Polar metabolites of chicken subcutaneous adipose tissue, positive ion mode

Subcutaneous fat was taken from young chickens given a Newcastle disease virus (NDV) vaccine or vaccine diluent at 7 or 28 days of age, as part of a study of adipose tissue in different immune states. Freeze-dried tissue was extracted with methanol, acetonitrile and water, which captures polar metabolites and lysophospholipids rather than the triglycerides that fill fat cells. All groups are pooled here to give a general picture of the tissue.

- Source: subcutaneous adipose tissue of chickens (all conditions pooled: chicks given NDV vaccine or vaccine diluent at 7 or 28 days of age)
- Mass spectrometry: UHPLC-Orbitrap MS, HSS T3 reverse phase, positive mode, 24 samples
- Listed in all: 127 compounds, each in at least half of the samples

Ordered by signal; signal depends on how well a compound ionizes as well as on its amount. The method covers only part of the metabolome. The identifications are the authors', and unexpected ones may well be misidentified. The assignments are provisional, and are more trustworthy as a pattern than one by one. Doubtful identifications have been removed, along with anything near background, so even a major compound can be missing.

1. LPC 18:2
2. Creatine
3. Phenylalanine
4. Glutathione
5. LPE 18:2
6. CAR 16:0
7. Tryptophan
8. CAR 18:0
9. CAR 18:1
10. PC 18:2_18:2
11. LPC 20:4
12. Inosine
13. Proline
14. LPC 16:0
15. Pantothenic acid
16. LPC 18:1
17. PC 18:0_18:1
18. Arginine
19. LPE 20:4
20. PC 16:0_18:1
21. Sphinganine
22. CAR 18:2
23. Oleoyl ethanolamide
24. Glutathione disulfide
25. LPC 18:0
26. PC 18:1_18:2
27. LPE 16:0
28. Glycerophosphocholine
29. Glutamine
30. Adenosine
31. Hypoxanthine
32. AMP
33. CAR 4:0
34. CAR 3:0
35. PC 18:0_20:4
36. Nicotinamide
37. 9-HODE
38. Methionine
39. Isoleucine
40. 5'-Methylthioadenosine
41. IMP
42. CAR 2:0
43. Histidine
44. Guanosine
45. Carnosine
46. Carnitine
47. LPE 18:1
48. Sphingosine
49. Palmitoylethanolamide
50. CAR 14:0
51. 2-Methylbutyrylcarnitine
52. Uric acid
53. Glu-Leu
54. LPC 20:3
55. CAR 16:1
56. Pipecolic acid
57. 12,13-DiHOME
58. beta-D-Glucose
59. Taurocholic acid
60. UMP
61. Tyrosine
62. gamma-Glu-Phe
63. CAR 5:0;OH
64. Glutarylcarnitine
65. Taurine
66. GMP
67. Histamine
68. Creatinine
69. MG 16:0
70. Kynurenic acid
71. 1-Methylguanosine
72. Citric acid
73. 3-Methylhistidine
74. CAR 20:4
75. Pro-Hyp
76. gamma-Glu-Val
77. Cystine
78. Uridine
79. MG 18:2
80. gamma-Glu-Cys
81. NMN
82. UDP-N-acetylgalactosamine
83. Glu-Phe
84. Nicotinic acid
85. S-Adenosylmethionine
86. S-Adenosylhomocysteine
87. Ala-Trp
88. Gly-Leu
89. ADP-ribose
90. Spermidine
91. CDP-choline
92. N2,N2-Dimethylguanosine
93. N6,N6,N6-Trimethyllysine
94. Asp-Ile
95. Lactic acid
96. Xanthosine
97. Riboflavin
98. 4-Guanidinobutanoic acid
99. Ala-Ile
100. CAR 16:0;OH
101. Ala-Leu
102. Ala-Tyr
103. Ile-Gly
104. CAR 16:2
105. FAD
106. CAR 12:0
107. 4-Acetamidobutanoic acid
108. Gly-Tyr
109. 4-Pyridoxic acid
110. Chenodeoxycholic acid
111. Biliverdin
112. CAR 8:0
113. Cytidine
114. CAR 14:1
115. N-Acetylputrescine
116. N-Acetylaspartic acid
117. MG 18:1
118. Ergothioneine
119. Ile-Ile
120. gamma-Glu-Glu
121. 1-Methyl-4-imidazoleacetic acid
122. Stearoyl ethanolamide
123. CAR 10:0
124. Ile-Leu
125. 27-Hydroxycholesterol
126. Bilirubin
127. Ile-Gln

Long-chain acylcarnitines such as CAR 16:0, 18:0 and 18:1 are well represented, consistent with fatty acid transport into mitochondria for oxidation in fat tissue. Lysophosphatidylcholines and phosphatidylcholines rich in linoleate (18:2) reflect the linoleic acid-rich diet typical of poultry. Creatine ranks high; the muscle-associated dipeptide carnosine is present only at a low level.